DG 17:0_18:1

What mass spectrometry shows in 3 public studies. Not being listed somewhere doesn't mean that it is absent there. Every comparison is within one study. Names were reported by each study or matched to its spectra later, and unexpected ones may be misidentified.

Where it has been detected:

Huh7 cells (Homo sapiens)	1 study
blood serum (Homo sapiens)	1 study
blood plasma (Homo sapiens)	1 study